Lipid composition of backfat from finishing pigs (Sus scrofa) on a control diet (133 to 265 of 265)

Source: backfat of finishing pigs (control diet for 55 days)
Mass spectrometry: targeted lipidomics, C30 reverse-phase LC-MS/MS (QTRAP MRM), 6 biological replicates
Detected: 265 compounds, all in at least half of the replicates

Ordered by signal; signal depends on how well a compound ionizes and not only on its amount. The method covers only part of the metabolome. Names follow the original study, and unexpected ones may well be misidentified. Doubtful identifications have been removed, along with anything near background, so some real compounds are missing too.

133. PC O-16:0_18:2
134. PS 18:0_20:4
135. PI 18:0_18:2
136. PC 18:0_20:2
137. LPI 20:4
138. PG 18:0_18:2
139. DG 14:0_18:1
140. PE 18:0_20:3
141. LPE 18:0
142. PC O-18:1_16:0
143. PE P-16:0_18:2
144. LPE 18:1
145. PE P-16:0_22:4
146. PE O-16:0_20:4
147. PI 18:0_18:1
148. DG 16:0_16:1
149. PC 16:0_16:1
150. DG 16:1_18:2
151. PC 18:1_20:4
152. MG 16:0
153. 9,10-DiHOME
154. SM 18:1;O2/16:0
155. DG 16:0_18:3
156. PE 18:0_22:5
157. FA 20:5
158. FA 20:4
159. PC 17:0_18:2
160. DG 18:2_18:3
161. PC O-16:1_18:2
162. Cholesterol
163. DG 14:0_18:2
164. PC O-18:1_20:4
165. Cer 18:1;O2/24:0
166. PE 17:0_18:1
167. PC 16:0_18:2
168. PE 16:0_18:0
169. LPC 18:1
170. CAR 5:0
171. PE P-16:0_22:5
172. PG 16:0_18:1
173. PC 18:2_20:1
174. DG 16:1_18:0
175. PC 16:1_18:1
176. PC 16:0_20:3
177. PC 16:1_18:2
178. Cer 18:1;O2/16:0
179. PE O-16:0_18:2
180. Cer 18:1;O2/22:0
181. Cer 18:1;O2/24:1
182. PE P-18:0_22:4
183. LPI 18:1
184. PI 16:0_18:1
185. PG 18:2_18:2
186. Coenzyme Q10
187. PC 16:0_20:2
188. PC 18:2_20:4
189. PE P-18:0_22:5
190. PC 14:0_16:0
191. PC 16:0_18:3
192. LPC 20:3
193. PC 18:1_18:3
194. LPC 16:1
195. PE 16:0_22:4
196. LPC 18:3
197. PE 16:0_22:5
198. PC 18:1_20:1
199. PG 18:1_18:2
200. DG 14:0_16:0
201. PC 18:1_20:3
202. PC 18:1_20:2
203. PC O-16:0_16:1
204. PC 16:0_20:1
205. PE 18:1_20:4
206. PE 16:1_18:0
207. PC 15:0_16:0
208. LPE 20:4
209. LPE P-18:0
210. LPC 18:0
211. PA 18:0_18:1
212. PE P-16:0_22:6
213. PC 17:0_18:1
214. PE 17:0_18:2
215. PE 16:0_16:0; found in 5 of 6
216. PC 18:0_22:4
217. CAR 18:1
218. PI 18:1_18:2
219. PE O-16:0_18:1
220. DG 14:0_16:1
221. CAR 2:0
222. PI 16:0_20:4
223. PA 18:1_18:2
224. PA 18:0_20:4
225. Cer 18:1;O2/18:0
226. SM 18:1;O2/18:0
227. PG 16:0_18:2
228. PE 16:1_18:2
229. PC 16:0_22:4
230. Cer 18:1;O2/23:0
231. LPC 16:0
232. PE 16:0_16:1
233. PC 18:0_18:0
234. PC 16:0_22:5
235. PC 18:0_22:5
236. PC 14:0_18:2
237. PA 18:1_18:1
238. PS 16:0_18:1
239. LPI 18:2
240. LPE P-18:1
241. LPC O-16:0
242. SM 18:1;O2/24:0
243. CAR 18:0
244. Coenzyme Q9
245. LPI 16:0
246. LPC O-18:1
247. PE 16:0_20:3
248. LPC 14:0
249. PC 16:0_17:0
250. PC 18:2_18:3
251. PC 18:2_20:3
252. LPC 20:4
253. PE 18:0_22:6
254. CAR 16:0
255. PE 14:0_18:1
256. LPE P-16:0
257. PA 16:0_18:0
258. PI 16:0_18:2
259. PC 16:1_16:1
260. PE 16:0_22:6
261. LPC O-18:0
262. PE 16:0_18:3
263. LPE 16:0
264. PC 18:1_22:5
265. CAR 14:0